**Intracellular metabolite changes in old Coscinodiscus radiatus cells exposed to Mameliella culture filtrate**

Old Coscinodiscus radiatus cells, from cultures more than 30 days old, were kept for three days either in a 0.2 µm filtrate of Mameliella sp. CS4 culture or in fresh amino-acid-supplemented f/2+Si medium. Intracellular metabolites were profiled by untargeted LC-MS.

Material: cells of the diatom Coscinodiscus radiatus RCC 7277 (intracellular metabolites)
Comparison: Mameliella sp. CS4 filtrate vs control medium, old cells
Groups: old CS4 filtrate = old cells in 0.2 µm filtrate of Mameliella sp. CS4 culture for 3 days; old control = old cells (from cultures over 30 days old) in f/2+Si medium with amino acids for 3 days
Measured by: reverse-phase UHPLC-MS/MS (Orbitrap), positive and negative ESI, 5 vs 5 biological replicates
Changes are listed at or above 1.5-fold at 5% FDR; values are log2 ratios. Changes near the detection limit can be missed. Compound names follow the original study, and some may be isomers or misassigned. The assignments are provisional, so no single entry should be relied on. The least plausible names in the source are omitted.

Of 22 compounds tested, 1 was higher and 8 lower in “old CS4 filtrate” than in “old control”.

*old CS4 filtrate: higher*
Name,Log2 ratio,Consistent replicates
S-Adenosylhomocysteine,+0.8,5/5

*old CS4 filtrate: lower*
Compound,Log2 ratio,Consistent replicates
Ornithine,-3.3,5/5
CAR 4:0,-2.8,5/5
Glutathione,-2.7,4/4
Methionine,-2.2,5/5
Arginine,-1.7,5/5
N6-Methyladenosine,-1.3,5/5
Methionine sulfoxide,-1.2,4/5
"2,3-Dihydroxypropane-1-sulfonic acid",-1.2,5/5

Ornithine, butyrylcarnitine, glutathione, methionine and arginine are all lower in treated old cells. S-adenosylhomocysteine rises. The filtrate is bacterial spent medium, so altered nutrient content is part of the treatment.